Oat groat metabolites at 280 versus 0 kg N/ha applied nitrogen, ADAS Rosemaund 2015

Four winter oat cultivars were grown at ADAS Rosemaund, Herefordshire, in 2015 with either no fertiliser nitrogen or 280 kg N/ha of ammonium nitrate split across spring growth stages, on soil low in residual nitrogen. Groats were extracted with aqueous methanol and analysed by reverse-phase UHPLC-MS in negative mode. Avenanthramides are phenolic amides characteristic of oats, and isoorientin and isovitexin are flavone C-glycosides.

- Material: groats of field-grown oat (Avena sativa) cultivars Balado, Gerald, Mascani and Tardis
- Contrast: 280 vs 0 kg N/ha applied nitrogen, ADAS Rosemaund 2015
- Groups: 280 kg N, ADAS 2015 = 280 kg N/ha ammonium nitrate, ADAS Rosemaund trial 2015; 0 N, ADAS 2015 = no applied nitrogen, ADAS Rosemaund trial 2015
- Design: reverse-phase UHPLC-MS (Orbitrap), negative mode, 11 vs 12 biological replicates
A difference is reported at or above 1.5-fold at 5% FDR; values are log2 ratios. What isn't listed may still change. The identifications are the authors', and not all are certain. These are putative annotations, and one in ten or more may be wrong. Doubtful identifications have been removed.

Of 46 compounds tested, 5 were higher and 7 lower in “280 kg N, ADAS 2015” than in “0 N, ADAS 2015”.

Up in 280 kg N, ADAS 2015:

| molecule | log2 fold change | same direction in |
| --- | --- | --- |
| LPC 16:0 | +1.5 | 11/11 |
| Tryptophan | +1.4 | 11/11 |
| Asparagine | +1.1 | 11/11 |
| LPC 18:1 | +1.0 | 11/11 |
| Succinic acid | +0.8 | 11/11 |

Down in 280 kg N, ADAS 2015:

| metabolite | log2 fold change | same direction in |
| --- | --- | --- |
| Avenanthramide G | -2.0 | 11/11 |
| Isoorientin | -1.9 | 11/11 |
| Avenanthramide B or Avenanthramide H (tentative) | -1.9 | 11/11 |
| Avenanthramide B | -1.0 | 11/11 |
| Isovitexin | -1.0 | 11/11 |
| Avenanthramide C | -0.9 | 11/11 |
| Avenanthramide A | -0.9 | 11/11 |

Heavy nitrogen raised tryptophan, asparagine and lysophosphatidylcholines and lowered avenanthramides A, B, C and G together with the flavone glycosides isoorientin and isovitexin. The shift grows progressively across the intermediate rates of the same trial.